# Sphingolipid levels in human AGS and EBV-infected AGS gastric carcinoma cells with and without C6-ceramide

Human AGS gastric carcinoma cells and an Epstein-Barr virus-infected derivative (AGS-EBV) were compared under three conditions: left untreated, given DMSO vehicle, or given C6-ceramide. C6-ceramide is a cell-permeable short-chain ceramide analogue. Cells can metabolize it, feeding the endogenous ceramide and glycosphingolipid pools. Sphingolipids were measured by reversed-phase LC-MS in positive ion mode.

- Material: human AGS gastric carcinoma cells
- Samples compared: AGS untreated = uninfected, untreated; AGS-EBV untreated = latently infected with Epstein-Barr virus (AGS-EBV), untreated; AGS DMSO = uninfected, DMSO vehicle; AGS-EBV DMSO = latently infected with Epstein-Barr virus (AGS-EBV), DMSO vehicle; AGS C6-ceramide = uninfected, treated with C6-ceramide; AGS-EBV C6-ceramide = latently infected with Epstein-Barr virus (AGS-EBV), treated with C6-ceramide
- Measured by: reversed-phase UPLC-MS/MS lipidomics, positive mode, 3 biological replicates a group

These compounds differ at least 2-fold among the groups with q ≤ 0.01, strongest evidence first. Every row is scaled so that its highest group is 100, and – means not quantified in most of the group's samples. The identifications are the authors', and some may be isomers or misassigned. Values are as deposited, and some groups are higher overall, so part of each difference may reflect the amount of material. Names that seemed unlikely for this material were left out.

molecule,AGS untreated,AGS-EBV untreated,AGS DMSO,AGS-EBV DMSO,AGS C6-ceramide,AGS-EBV C6-ceramide
HexCer 18:1;O2/14:0,6,<1,6,1,100,97
HexCer 18:1;O2/16:0,7,3,4,3,100,71
Cer 18:1;O2/16:0,21,11,16,11,100,77
HexCer 18:1;O2/22:0,22,11,18,12,83,100
Cer 18:1;O2/18:0,47,14,40,14,86,100
Hex2Cer 18:1;O2/16:0,20,10,16,13,100,70
HexCer 18:2;O2/16:0,26,15,18,13,100,76
HexCer 18:1;O2/24:1,22,14,18,15,91,100
Cer 18:1;O2/14:0,23,12,23,14,100,81
Cer 18:1;O2/20:0,73,23,60,23,91,100
HexCer 18:1;O2/24:0,27,26,23,26,65,100
SM 38:1;O2,100,50,86,47,39,22
SM 40:2;2O,100,76,84,89,30,33
Cer 18:1;O2/22:0,100,43,92,44,94,90

Hexosylceramides and C14 to C16 ceramides peak in the two C6-ceramide-treated groups. In contrast, the sphingomyelins SM 38:1 and SM 40:2 are highest in untreated uninfected cells and lowest after C6-ceramide. Across the untreated and vehicle groups, the infected cells run lower than the uninfected cells for most species.